## Polar and acidic metabolites in faeces of control mice from a spirulina and steatohepatitis study (negative-mode HILIC)

Faeces were collected from mice in the control group of a study testing whether spirulina, a nutrient-dense microalga, protects against diet-induced fatty liver through the gut microbiota. Metabolites were extracted in methanol, acetonitrile and water and profiled by untargeted HILIC LC-MS/MS in negative ion mode. The study's metabolite of interest is 2-hydroxy-3-methylbutyrate, a branched-chain hydroxy acid produced by gut microbes.

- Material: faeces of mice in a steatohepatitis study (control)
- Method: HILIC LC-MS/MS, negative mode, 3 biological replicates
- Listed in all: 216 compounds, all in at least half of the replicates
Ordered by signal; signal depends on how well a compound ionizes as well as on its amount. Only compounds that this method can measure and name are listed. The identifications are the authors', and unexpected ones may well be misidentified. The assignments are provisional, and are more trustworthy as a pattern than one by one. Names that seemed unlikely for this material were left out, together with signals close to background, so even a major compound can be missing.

1. Cholesterol sulfate
2. Oleic acid
3. beta-Muricholic acid
4. Ursodeoxycholic acid
5. Dihomo-gamma-linolenic acid
6. Palmitic acid
7. Palmitoleic acid
8. Arachidonic acid
9. Tauro-beta-muricholic acid
10. Lauric acid
11. Succinic acid
12. Myristic acid
13. Taurocholic acid
14. 4-Hydroxyphenylacetic acid
15. Lactic acid
16. Uridine
17. Hypoxanthine
18. Isovaleric acid
19. Butyric acid
20. FA 20:2
21. FA 20:1
22. Tauroursodeoxycholic acid
23. 12-Ketochenodeoxycholic acid
24. Uracil
25. LPG 16:0
26. LPG 18:1
27. 3-Methyl-2-oxovaleric acid
28. Docosapentaenoic acid
29. 7-Ketolithocholic acid
30. Xanthine
31. LPE 18:0
32. Inosine
33. 7-Ketodeoxycholic acid
34. Leucine
35. 5-Aminopentanoic acid
36. FA 22:6
37. Leu-Val
38. Pantothenic acid
39. Deoxycholic acid
40. 3-Methyl-2-oxobutanoic acid
41. Desaminotyrosine
42. Pentadecanoic acid
43. alpha-Linolenic acid
44. Taurine
45. Pyruvic acid
46. Leu-Ile
47. 3-Oxocholic acid
48. Phenylalanine
49. Deoxyinosine
50. Valine
51. Nicotinic acid
52. 12-Ketolithocholic acid
53. 2-Hydroxy-3-methylbutyric acid
54. LPE 18:1
55. Capric acid
56. Glutamic acid
57. alpha-Tocopherol
58. 2-Hydroxybutyric acid
59. Val-Val
60. Thymine
61. 2-Hydroxyisocaproic acid
62. Pyroglutamic acid
63. 13-HODE
64. Alanine
65. Guanosine
66. N-Acetylmethionine
67. PI 16:0_18:2
68. Adenine
69. 2-Oxobutanoic acid
70. Deoxyuridine
71. Lithocholic acid 3-sulfate
72. Methylimidazoleacetic acid
73. Methionine
74. Phe-Val
75. Indolelactic acid
76. Thr-Leu
77. Leu-Phe
78. Dehydrolithocholic acid
79. Heptadecanoic acid
80. N-Acetylglucosamine
81. EPA
82. Proline
83. Phenyllactic acid
84. Dihydroferulic acid
85. Caproic acid
86. Urocanic acid
87. Propionic acid
88. Ala-Ile
89. Sucrose
90. Cytidine
91. Kynurenic acid
92. 3-Hydroxyisovaleric acid
93. PE 16:0_18:2
94. gamma-Tocopherol
95. Malic acid
96. Citrulline
97. Nicotinamide
98. Leu-Gln
99. 3-Hydroxybutyric acid
100. Taurolithocholic acid
101. Tyr-Ile
102. gamma-Glu-Leu
103. Pro-Ile
104. Benzoic acid
105. Thr-Phe
106. Val-Ser
107. N-Acetylleucine
108. 4-Hydroxyphenylpyruvic acid
109. Glycolic acid
110. 4-Acetamidobutanoic acid
111. Phosphate
112. N-Acetylphenylalanine
113. PE 16:0_20:4
114. 3-Hydroxydodecanoic acid
115. Indoxyl sulfate
116. Leu-Trp
117. Hydroxyphenyllactic acid
118. Leu-Lys
119. N-Acetylneuraminic acid
120. PG 16:0_18:2
121. Phe-Pro
122. PE P-16:0_20:4
123. Caprylic acid
124. Creatine
125. PG 16:0_18:1
126. N-Acetylglutamic acid
127. Pseudouridine
128. Trehalose
129. Taurodeoxycholic acid
130. Ser-Ala
131. Leu-Arg
132. Ala-Val
133. N-Acetylalanine
134. Deoxyguanosine
135. N-Acetylaspartic acid
136. Allantoin
137. Arginine
138. 2-Methylbutyrylglycine
139. Xanthurenic acid
140. Serine
141. Fructose
142. LPE 16:1
143. Maltotriose
144. Sebacic acid
145. Glutaric acid
146. Ala-Ala
147. PE P-18:0/20:4
148. p-Cresol sulfate
149. Ala-Gln
150. Lys-Glu
151. Tyr-Val
152. Methylmalonic acid
153. Adenosine
154. Indole-3-acetic acid
155. Malonic acid
156. AMP
157. Lys-Val
158. Glutamine
159. Leu-Asp
160. 3-Hydroxydecanoic acid
161. Glycine
162. 3-Hydroxyoctanoic acid
163. Acetylglycine
164. Indole-3-carboxaldehyde
165. Gluconic acid
166. Asn-Val
167. PE P-16:0/22:6
168. Asparagine
169. PE 18:0_18:1
170. Glycocholic acid
171. Thr-Ala
172. Creatinine
173. Citric acid
174. Orotic acid
175. Mannitol
176. Lys-Gln
177. (S)-3-Aminoisobutyric acid
178. Ala-Glu
179. 3-Ureidopropionic acid
180. Ser-Pro
181. Pro-Ala
182. 2-Oxoglutaric acid
183. Phenol sulfate
184. 2-Aminobutyric acid
185. Glycerophosphoethanolamine
186. Azelaic acid
187. Glucuronic acid
188. PI 18:0_20:4
189. Suberic acid
190. 2-Aminoadipic acid
191. N1-Methyl-2-pyridone-5-carboxamide
192. LPA 16:0
193. Histidine
194. Hydrocinnamic acid
195. Phe-Gln
196. Xanthosine
197. Threonic acid
198. Stercobilin
199. Ala-Asp
200. Tiglylglycine
201. Pipecolic acid
202. cis-Aconitic acid
203. N-Glycolylneuraminic acid
204. UMP
205. Phenylacetylglycine
206. Ala-Gly
207. S-Adenosylhomocysteine
208. N-Acetylhistidine
209. IMP
210. Uric acid
211. gamma-Glu-Glu
212. UDP-N-acetylglucosamine
213. Glycerol 3-phosphate
214. CMP
215. UDP
216. UDP-glucose

Mouse-type bile acids rank highly, including beta-muricholic acid, ursodeoxycholic acid and tauro-beta-muricholic acid, alongside long-chain fatty acids such as oleic and palmitic acid. Microbial fermentation products like succinic, lactic, butyric and isovaleric acid also appear. 2-Hydroxy-3-methylbutyric acid is detected in these control faeces.